Kernel metabolites of browning-resistant versus browning-susceptible chestnut after six months at 2 °C

Nuts of two Chinese chestnut (Castanea mollissima) cultivars were stored for six months at 2 °C and 90% humidity in perforated polyethylene bags, and their kernels were compared. 'Yanshanzaofeng' resists kernel browning, whereas 'Yanlong' is prone to it. Chestnut kernels contain hydrolysable tannins made of galloyl and hexahydroxydiphenoyl groups on glucose, and browning is thought to involve oxidation of such phenolics. Metabolites were profiled by widely targeted UPLC-MS/MS.

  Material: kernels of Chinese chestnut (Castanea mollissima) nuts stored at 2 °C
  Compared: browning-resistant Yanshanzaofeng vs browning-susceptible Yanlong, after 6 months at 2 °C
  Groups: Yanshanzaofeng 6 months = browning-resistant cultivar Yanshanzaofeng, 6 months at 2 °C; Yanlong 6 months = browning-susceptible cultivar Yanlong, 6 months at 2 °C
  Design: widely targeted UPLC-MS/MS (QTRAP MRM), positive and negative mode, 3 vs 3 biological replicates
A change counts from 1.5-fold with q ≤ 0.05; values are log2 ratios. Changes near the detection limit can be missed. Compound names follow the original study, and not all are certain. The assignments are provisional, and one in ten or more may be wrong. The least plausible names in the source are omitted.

Of 125 compounds tested, 12 were higher and 19 lower in “Yanshanzaofeng 6 months” than in “Yanlong 6 months”.

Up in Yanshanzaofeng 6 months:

| metabolite | log2 ratio | replicates agreeing |
| --- | --- | --- |
| Hypoxanthine | +2.1 | 3/3 |
| 4-Hydroxybenzoic acid | +2.0 | 3/3 |
| Gallocatechin | +2.0 | 3/3 |
| Coumaroylquinic acid | +1.9 | 3/3 |
| Guanine (tentative) | +1.1 | 3/3 |
| Cryptochlorogenic acid (tentative) | +1.1 | 3/3 |
| Monoacylglycerol 18:3 (tentative) | +1.0 | 3/3 |
| Pantothenic acid | +0.8 | 3/3 |
| Histidine | +0.7 | 3/3 |
| Biotin | +0.7 | 3/3 |
| UDP | +0.7 | 3/3 |
| MG 18:3 (tentative) | +0.6 | 3/3 |

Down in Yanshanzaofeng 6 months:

| compound | log2 ratio | replicates agreeing |
| --- | --- | --- |
| Strictinin | -6.0 | 3/3 |
| Digalloyl-HHDP-glucose (tentative) | -3.8 | 3/3 |
| 5-Galloylquinic acid | -2.4 | 3/3 |
| 1,2,4,6-Tetra-O-galloylglucose | -2.4 | 3/3 |
| Ellagic acid | -2.3 | 3/3 |
| 1,3,4,6-Tetra-O-galloylglucose | -1.9 | 3/3 |
| Astragalin (tentative) | -1.7 | 3/3 |
| 1,2,3-Tri-O-galloyl-beta-D-glucose | -1.5 | 3/3 |
| Methyl gallate (tentative) | -1.4 | 3/3 |
| Glycerophosphoglycerol | -1.3 | 3/3 |
| 5'-Methylthioadenosine | -1.2 | 3/3 |
| Glycerophosphocholine | -1.1 | 3/3 |
| Hydroxycinnamoylquinic acid (tentative) | -0.9 | 3/3 |
| Ascorbic acid | -0.9 | 3/3 |
| Glycerophosphoinositol | -0.8 | 3/3 |
| Galactose (tentative) | -0.8 | 3/3 |
| 3-Phosphoglyceric acid | -0.7 | 3/3 |
| Guanosine (tentative) | -0.7 | 3/3 |
| Nicotinamide | -0.6 | 3/3 |

Galloylated compounds lead the lower side. Strictinin was 63-fold and digalloyl-HHDP-glucose 14-fold lower in the resistant cultivar, and tetra- and trigalloylglucoses, ellagic acid and methyl gallate were also reduced. The resistant cultivar instead held more hypoxanthine, gallocatechin, coumaroylquinic acid and 4-hydroxybenzoic acid.